# Equol glucuronide

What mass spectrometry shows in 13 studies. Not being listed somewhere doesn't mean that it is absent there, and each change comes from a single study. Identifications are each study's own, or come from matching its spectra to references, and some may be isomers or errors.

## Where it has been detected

blood serum (Mus musculus): 4 studies
blood plasma (Homo sapiens): 1 study
urine (Homo sapiens): 1 study
patient-derived xenograft tumor (Homo sapiens with Mus musculus): 1 study
gastrocnemius muscle (Mus musculus): 1 study
blood plasma (Mus musculus): 1 study
fetal serum (Mus musculus): 1 study
heart (Mus musculus): 1 study
liver (Mus musculus): 1 study
blood serum (Sus scrofa): 1 study

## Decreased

EDTA blood plasma of adults | transplant recipients without GvHD (day 90) vs healthy sibling donors | 3× (n=31)
EDTA blood plasma of adults | transplant recipients at acute GvHD onset vs healthy sibling donors | 3.6× (n=12)
blood serum of 87-week-old female C57BL/6J mice | calorie restriction (fasted overnight) vs ad libitum feeding (not fasted) | 8.6× (n=8)
blood serum of 87-week-old female C57BL/6J mice | calorie restriction in two meals (fasted overnight) vs ad libitum feeding (not fasted) | 3.1× (n=8)
blood serum of 87-week-old female C57BL/6J mice | 8 h time-restricted feeding (fasted overnight) vs ad libitum feeding (not fasted) | 2.4× (n=7)